**TG 54:1**

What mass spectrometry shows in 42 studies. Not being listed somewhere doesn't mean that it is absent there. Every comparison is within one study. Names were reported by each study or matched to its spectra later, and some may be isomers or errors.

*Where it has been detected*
- blood plasma (Homo sapiens); 5 studies
- blood serum (Homo sapiens); 3 studies
- whole body (Anopheles coluzzii with Plasmodium falciparum); 1 study
- seed (Chenopodium album); 1 study
- seed (Chenopodium formosanum); 1 study
- seed (Chenopodium quinoa); 1 study
- cultured cells (Emiliania huxleyi); 1 study
- peripheral blood mononuclear cells (Homo sapiens); 1 study
- Huh7 cells (Homo sapiens); 1 study
- HEK293T cells (Homo sapiens); 1 study
- skeletal muscle (Homo sapiens); 1 study
- heart left ventricle (Homo sapiens); 1 study
- breast cancer cell lines (Homo sapiens); 1 study
- urine (Homo sapiens); 1 study
- breast milk (Homo sapiens); 1 study
- SH-SY5Y cells (Homo sapiens); 1 study
- saliva (Homo sapiens); 1 study
- THP-1 macrophages (Homo sapiens); 1 study
- esophageal squamous cell carcinoma cells (Homo sapiens); 1 study
- OVCAR-8 cells (Homo sapiens); 1 study
- monocyte-derived macrophages (Homo sapiens with Mycobacterium tuberculosis); 1 study
- embryonic fibroblasts (Mus musculus); 1 study
- gastrocnemius muscle (Mus musculus); 1 study
- heart (Mus musculus); 1 study
- brown adipose tissue (Mus musculus); 1 study
- liver (Mus musculus); 1 study
- cerebral cortex (Mus musculus); 1 study
- alveolar macrophages (Mus musculus); 1 study
- ovary (Mytilus edulis); 1 study
- testis (Mytilus edulis); 1 study
- left ventricle (Papio anubis); 1 study
- cultured cells (Saccharomyces cerevisiae); 1 study
- cultured cells (Schizosaccharomyces pombe); 1 study
- leaf (Solanum lycopersicum); 1 study
- fruit pericarp (Solanum lycopersicum); 1 study
- berry (Vitis vinifera); 1 study
- ocean water column (microbial community); 1 study

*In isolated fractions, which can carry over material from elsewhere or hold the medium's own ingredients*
- liver, microsomes (Gadus morhua); 1 study
- Huh7 cells, Golgi apparatus (Homo sapiens); 1 study

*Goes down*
- A769662 (8 h) vs DMSO, in SV40 large T-immortalized mouse embryonic fibroblasts: 4.4× (n=3)
- A769662 plus erastin vs erastin alone (8 h), in SV40 large T-immortalized mouse embryonic fibroblasts: 3× (n=3)
- MMD knockout (empty vector) vs non-targeting control, in human OVCAR-8 ovarian carcinoma cells: 1.9× (n=3)

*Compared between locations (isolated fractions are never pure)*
- ovary vs testis, in Mytilus edulis: 3.1× higher (n=43)